# Metabolites in DMSO-treated human Hep-G2 cells by negative-mode reversed-phase LC-MS

Human Hep-G2 hepatoblastoma cells cultured in RPMI 1640 with serum were exposed for 2 h to 0.5% DMSO vehicle, washed, quenched in cold water and extracted with methanol. Extracts were separated on a C18 reversed-phase column and detected in negative ion mode.

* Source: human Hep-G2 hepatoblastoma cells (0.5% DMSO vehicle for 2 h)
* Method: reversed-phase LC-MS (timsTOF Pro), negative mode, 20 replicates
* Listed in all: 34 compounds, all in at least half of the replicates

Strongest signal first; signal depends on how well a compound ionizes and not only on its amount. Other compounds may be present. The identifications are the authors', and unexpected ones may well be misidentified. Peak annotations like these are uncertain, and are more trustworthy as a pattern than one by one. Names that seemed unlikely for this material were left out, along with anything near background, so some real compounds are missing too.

1. Glutathione disulfide
2. AMP
3. GMP
4. LPE 18:1
5. Uridine
6. UMP
7. Biotin
8. LPE 18:0 | found in 19 of 20
9. Tyrosine
10. NAD+
11. dTMP
12. UDP-glucuronic acid
13. UDP-N-acetylglucosamine
14. UDP-galactose
15. FAD
16. CMP
17. Glutathione | found in 17 of 20
18. Adenylosuccinic acid
19. ADP
20. FA 20:1
21. Cysteine-glutathione disulfide
22. LPE 16:0 | found in 19 of 20
23. Citric acid | found in 11 of 20
24. LPS 18:1
25. gamma-Glu-Glu
26. Tryptophan
27. Phenylalanine
28. CMP-N-acetylneuraminic acid | found in 19 of 20
29. Sedoheptulose 7-phosphate
30. gamma-Glu-Leu
31. Ala-Phe
32. LPE 14:0 | found in 19 of 20
33. Ribulose 5-phosphate
34. NADP+ | found in 17 of 20

Nucleotides (AMP, GMP, UMP, NAD+, FAD), nucleotide sugars and lysophosphatidylethanolamines such as LPE 18:1 are prominent. Glutathione disulfide gives a much stronger signal than reduced glutathione, and some of it may form by oxidation during extraction.